Metabolites detected in the seed coat (testa) of Camellia lanceoleosa

The testa is the protective outer coat of the seed, separate from the oil-storing kernel inside. Seed coats of Camellia lanceoleosa, a diploid wild species of the oil-camellia section, were freeze-dried, extracted in aqueous methanol and analysed by widely targeted LC-MS/MS.

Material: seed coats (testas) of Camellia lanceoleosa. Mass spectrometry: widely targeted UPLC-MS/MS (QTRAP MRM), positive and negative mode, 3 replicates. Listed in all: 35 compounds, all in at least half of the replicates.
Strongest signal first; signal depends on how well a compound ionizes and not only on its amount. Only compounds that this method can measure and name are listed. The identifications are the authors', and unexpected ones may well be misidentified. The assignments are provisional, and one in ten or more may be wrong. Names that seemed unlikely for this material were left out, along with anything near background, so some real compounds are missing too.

- LPC 18:1
- alpha-Linolenic acid (tentative)
- Taxifolin
- Myristic acid
- LPC 16:0
- LPC 18:2
- LPE 18:1
- LPE 16:0
- Naringenin chalcone
- LPC 18:3
- LPE 18:2
- LPE 18:3
- 2-Aminoadipic acid
- Linoleic acid
- Spermine
- Quercetin
- MG 18:3
- p-Coumaroylputrescine
- Isorhamnetin 3-O-glucoside
- MG 16:0
- 9,10,13-TriHOME
- Lauric acid
- 9-HODE
- 13-HODE
- Spermidine
- 13-Hydroxyoctadecatrienoic acid
- MG 18:1
- MG 18:2
- Epiafzelechin
- LPC 18:0
- LPC 14:0
- LPE 18:0
- Cadaverine
- Palmitic acid
- 12,13-DiHOME

Besides lysophospholipids and free fatty acids, the flavonoid precursors taxifolin (dihydroquercetin) and naringenin chalcone stand out near the top. Oxidized linoleate derivatives such as 9-HODE, 13-HODE and 9,10,13-TriHOME are also detected.